## Metabolites in medium conditioned by WRN-knockdown human fibroblasts treated with nicotinamide riboside

WRN, the DNA helicase mutated in the premature-aging disorder Werner syndrome, was knocked down with siRNA in human primary fibroblasts. The cells were then given the NAD+ precursor nicotinamide riboside (NR, 1 mM) or vehicle for 24 h, and the spent medium was profiled with a targeted metabolite panel. NR is converted in cells to NAD+, but it can also hydrolyse in solution to nicotinamide and ribose.

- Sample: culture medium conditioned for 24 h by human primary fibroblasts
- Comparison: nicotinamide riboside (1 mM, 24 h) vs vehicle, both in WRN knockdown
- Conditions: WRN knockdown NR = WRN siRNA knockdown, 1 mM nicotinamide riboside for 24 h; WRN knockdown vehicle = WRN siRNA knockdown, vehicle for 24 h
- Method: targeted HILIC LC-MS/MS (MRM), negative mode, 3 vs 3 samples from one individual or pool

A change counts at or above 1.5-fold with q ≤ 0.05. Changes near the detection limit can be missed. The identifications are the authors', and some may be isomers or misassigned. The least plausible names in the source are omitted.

Of 142 compounds compared, 2 were higher and none lower in “WRN knockdown NR” than in “WRN knockdown vehicle”.

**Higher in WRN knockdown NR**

| molecule | fold change | consistent replicates |
| --- | --- | --- |
| Nicotinamide | 19× | 3/3 |
| Inosine | 8.8× | 3/3 |

Nicotinamide and inosine rise in the medium after NR treatment. Nicotinamide is both a product of NAD+ consumption and a direct breakdown product of NR, so cellular metabolism and chemical degradation of the supplement cannot be separated here. The three replicates per group are repeat cultures of one donor fibroblast line, not separate individuals.